# 3-Indoleglyoxylic acid

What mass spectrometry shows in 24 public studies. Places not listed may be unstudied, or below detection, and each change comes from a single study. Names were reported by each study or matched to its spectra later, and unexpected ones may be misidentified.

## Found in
- blood plasma (Homo sapiens) | 7 studies
- blood serum (Mus musculus) | 5 studies
- feces (Homo sapiens) | 4 studies
- urine (Homo sapiens) | 2 studies
- blood serum (Homo sapiens) | 2 studies
- grain (Oryza sativa) | 2 studies
- seed (Amaranthus caudatus) | 1 study
- seed (Amaranthus cruentus) | 1 study
- seed (Amaranthus hypochondriacus) | 1 study
- colostrum (Homo sapiens) | 1 study
- cecal contents (Mus musculus) | 1 study
- blood plasma (Mus musculus) | 1 study
- placenta (Mus musculus) | 1 study
- fetal serum (Mus musculus) | 1 study
- feces (Mus musculus) | 1 study
- cecal content (Rattus norvegicus) | 1 study
- blood serum (Rattus norvegicus) | 1 study
- blood serum (Sus scrofa) | 1 study

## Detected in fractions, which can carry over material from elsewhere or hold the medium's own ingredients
- cultured cells, culture medium (Morganella morganii) | 1 study
- cultured cells, culture medium (Proteus mirabilis) | 1 study
- cultured cells, culture medium (Providencia stuartii) | 1 study

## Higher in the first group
- dehusked grain of Hassawi red rice (Oryza sativa) | multiplex Hd2/Hd4/Hd5/GS3/GN1a/Sd1 mutant vs wild type | 2.2x (n=3)

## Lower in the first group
- blood serum of 87-week-old female C57BL/6J mice | calorie restriction (fasted overnight) vs ad libitum feeding (not fasted) | 2.1x (n=8)
- blood serum of 87-week-old female C57BL/6J mice | calorie restriction in two meals (fasted overnight) vs ad libitum feeding (not fasted) | 1.9x (n=8)
- mature unmilled grains of Asian rice (Oryza sativa) varieties | black rice varieties vs brown rice varieties | 1.6x (n=4)
- mature grains of Amaranthus cruentus | cultivar Hopi Red Dye vs Golden Giant | 1.5x (n=3)